## Leu-Glu

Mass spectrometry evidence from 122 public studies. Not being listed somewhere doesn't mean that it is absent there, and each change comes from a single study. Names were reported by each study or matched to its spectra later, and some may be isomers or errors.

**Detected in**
feces (Mus musculus) — 14 studies
feces (Homo sapiens) — 7 studies
liver (Mus musculus) — 5 studies
colon contents (Mus musculus) — 5 studies
cecal contents (Mus musculus) — 4 studies
blood serum (Mus musculus) — 4 studies
saliva (Homo sapiens) — 3 studies
colon (Mus musculus) — 3 studies
rumen fluid (Bos taurus) — 2 studies
liver (Eleutheronema tetradactylum) — 2 studies
intestinal contents (Larimichthys crocea) — 2 studies
brain (Mus musculus) — 2 studies
intestinal contents (Mus musculus) — 2 studies
longissimus dorsi muscle (Ovis aries) — 2 studies
intestinal contents (Acrossocheilus fasciatus) — 1 study
cultured cells (Alexandrium pacificum) — 1 study
whole body (Anopheles coluzzii with Plasmodium falciparum) — 1 study
hindgut (Apis mellifera) — 1 study
leaf (Arabidopsis thaliana) — 1 study
leaf (Arabidopsis thaliana with Botrytis cinerea) — 1 study
whole plant (Arabidopsis thaliana) — 1 study
polyp (Aurelia coerulea) — 1 study
polyp (Aurelia coerulea with Bacillus paramycoides) — 1 study
fruiting body (Auricularia heimuer) — 1 study
coelomic fluid (Azumapecten farreri) — 1 study
cultured cells (Bacillus siamensis) — 1 study
rumen fluid (Bos grunniens) — 1 study
feces (Bos taurus) — 1 study
semen (Capra hircus) — 1 study
liver (Capra hircus) — 1 study
cultured cells (Chlorella sp.) — 1 study
pistil (Clematis) — 1 study
intestine (Ctenopharyngodon idella) — 1 study
intestinal contents (Cyprinus carpio) — 1 study
tuber (Dioscorea polystachya) — 1 study
bulbil (Dioscorea polystachya) — 1 study
gut (Eisenia fetida) — 1 study
intestine (Eleutheronema tetradactylum) — 1 study
biofilm (Enterococcus faecalis) — 1 study
blood serum (Felis catus) — 1 study
cecal contents (Gallus gallus) — 1 study
jejunal contents (Gallus gallus) — 1 study
cultured cells (Hannaella zeae) — 1 study
HepG2 cells (Homo sapiens) — 1 study
Huh7 cells (Homo sapiens) — 1 study
stomach (Homo sapiens) — 1 study
diabetic foot ulcer (Homo sapiens with Staphylococcus aureus) — 1 study
blood plasma (Homo sapiens) — 1 study
left atrial appendage (Homo sapiens) — 1 study
skin fibroblasts (Homo sapiens) — 1 study
corneal epithelial cells (Homo sapiens) — 1 study
corneal epithelial cells (Homo sapiens with Panax notoginseng) — 1 study
semen (Homo sapiens) — 1 study
colorectum (Homo sapiens) — 1 study
colon (Macaca fascicularis) — 1 study
tumor-associated macrophages (Mus musculus) — 1 study
feces (Mus musculus with Rhizopus microsporus) — 1 study
feces (Mus musculus with Limosilactobacillus fermentum) — 1 study
4T1 tumor (Mus musculus) — 1 study
intestine (Mus musculus) — 1 study
gut contents (Mus musculus) — 1 study
intestinal contents (Mus musculus with Escherichia coli) — 1 study
kidney (Mus musculus) — 1 study
NIH-3T3 cells (Mus musculus) — 1 study
seedling shoot (Oryza sativa) — 1 study
leaf (Osmanthus fragrans) — 1 study
feces (Ovis aries) — 1 study
gill (Penaeus vannamei) — 1 study
phloem (Populus deltoides) — 1 study
feces (Rattus norvegicus) — 1 study
intestine (Seriola dumerili) — 1 study
midgut (Sesamia inferens) — 1 study
liver (Silurus meridionalis) — 1 study
intestinal contents (Siniperca chuatsi) — 1 study
fruit (Solanum lycopersicum) — 1 study
cultured cells (Streptomyces coelicolor) — 1 study
pasture forage (microbial community) — 1 study
soil (microbial community with Glycine max) — 1 study
rhizosphere soil (microbial community with Carthamus tinctorius) — 1 study
agricultural soil (microbial community) — 1 study

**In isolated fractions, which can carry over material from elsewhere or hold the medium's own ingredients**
cell suspension culture, soluble fraction (Arabidopsis thaliana) — 1 study
cultured cells, culture medium (Enterococcus faecium) — 1 study
root exudate (Haloxylon ammodendron) — 1 study
Caco-2 cells, culture medium (Homo sapiens) — 1 study
cultured cells, culture medium (Lacticaseibacillus rhamnosus) — 1 study
cultured cells, extracellular vesicles (Shewanella oneidensis) — 1 study
synthetic bacterial community culture, culture medium (microbial community) — 1 study

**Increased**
intestinal Muc2 knockout vs wild type, both with cerulein-induced acute pancreatitis, in cecal contents of mice: 1.7x (n=5)
LPS+OVA airway inflammation vs PBS control, females, in caecal contents of juvenile BALB/c mice: 2.9x (n=5)
ino80 mutant vs wild type, 0 h after inoculation, in leaves of 5-6-week-old Arabidopsis thaliana plants: 1.5x (n=6)
ino80 mutant vs wild type, 6 h after Botrytis cinerea inoculation, in leaves of 5-6-week-old Arabidopsis thaliana plants: 2.1x (n=6)
tobacco–safflower rotation at Longpan vs soybean–safflower rotation at Chenghai, in rhizosphere soil of flowering safflower (Carthamus tinctorius) in field plots in Yunnan: 9.1x (n=6)
apple orchard intercropping at Lijiang vs soybean–safflower rotation at Chenghai, in rhizosphere soil of flowering safflower (Carthamus tinctorius) in field plots in Yunnan: 17x (n=6)

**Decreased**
15 ppt vs 1 ppt salinity, both with 100 µg/L norfloxacin, in cells of the halotolerant microalga Chlorella sp. AMC-2 grown in synthetic aquaculture wastewater with 100 µg/L norfloxacin: 2.6x (n=3)
cefaclor exposure vs no antibiotic, in feces of male C57BL/6J mice: 1.9x (n=10)
phenanthrene-9,10-dione (2 h) vs DMSO vehicle, in human Hep-G2 hepatoblastoma cells: 4.3x (n=4)
menadione (2 h) vs DMSO vehicle, in human Hep-G2 hepatoblastoma cells: 2.1x (n=4)
antimycin A (2 h) vs DMSO vehicle, in human Hep-G2 hepatoblastoma cells: 1.5x (n=4)

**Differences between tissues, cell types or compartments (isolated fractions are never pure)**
phloem vs leaf, untreated trees, in Populus deltoides: 9.5x higher (n=3)